**Metabolite changes in Huang Suan after 5 days of fermentation compared with the fresh mix (negative mode)**

Huang Suan is a traditional fermented vegetable made from young rapeseed pods and Allium chrysanthum, with baijiu added, and left to ferment spontaneously at 20 °C. Lactic acid bacteria quickly come to dominate and acidify the mix. This comparison sets bottles sampled at day 5 against the starting material at day 0, using untargeted LC-MS in negative ion mode.

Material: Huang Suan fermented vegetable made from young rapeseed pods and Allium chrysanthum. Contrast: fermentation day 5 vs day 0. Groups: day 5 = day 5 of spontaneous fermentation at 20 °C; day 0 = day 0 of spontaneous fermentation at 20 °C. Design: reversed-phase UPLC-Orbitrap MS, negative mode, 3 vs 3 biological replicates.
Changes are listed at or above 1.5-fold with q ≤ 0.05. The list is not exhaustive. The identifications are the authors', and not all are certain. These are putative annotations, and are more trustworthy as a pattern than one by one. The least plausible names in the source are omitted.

Of 67 compounds tested, 21 were higher and 26 lower in “day 5” than in “day 0”.

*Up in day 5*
2-Hydroxyisocaproic acid [100x]
Indolelactic acid [79x]
Mannitol [59x]
Dehydroascorbic acid [22x]
Quinic acid [21x]
9-HODE [18x]
Syringic acid [11x]
Citrulline [11x]
Isorhamnetin [9.9x]
gamma-Glu-Phe [4.1x]
Xanthine [3.9x]
Abscisic acid [3.3x]
Threonine [2.7x]
Phenylalanine [2.6x]
4-Acetamidobutanoic acid [2.5x]
9-HOTrE [2.1x]
Phe-Val [2.1x]
Phe-Phe [1.9x]
Azelaic acid [1.8x]
Tryptophan [1.5x]
Glutaric acid [1.5x]

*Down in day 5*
Gluconapin [120x]
Glucobrassicin [100x]
Malic acid [62x]
Neoglucobrassicin [58x]
Coumaroyl hexoside [30x]
2-Oxoglutaric acid [30x]
Gluconic acid [19x]
LPE 18:1 [9.7x]
Pyruvic acid [7.4x]
Astragalin [6.9x]
Isoquercitrin [6.8x]
Citric acid [6.7x]
LPE 18:2 [5.8x]
Glyceric acid [5.1x]
Feruloyl hexoside [4.5x]
gamma-Glutamyl-S-allylcysteine [4.4x]
4-Methoxyglucobrassicin [3.3x]
LPC 18:1 [2.6x]
LPC 18:2 [2.6x]
LPE 16:0 [2.6x]
Uridine [2.5x]
Ala-Ile [2.5x]
Asn-Leu [2.3x]
Caffeic acid [1.8x]
Sinapoyl hexoside [1.7x]
LPC 16:0 [1.6x]

Among the increases are 2-hydroxyisocaproic acid and indolelactic acid, which lactic acid bacteria produce from leucine and tryptophan, and mannitol, which heterofermentative lactic acid bacteria form. The glucosinolates gluconapin, glucobrassicin and neoglucobrassicin fall about 60- to 120-fold, and so does malic acid, with smaller decreases in other organic acids such as 2-oxoglutaric, gluconic, pyruvic and citric acid. The flavonol glucosides isoquercitrin and astragalin decrease while the aglycone isorhamnetin increases.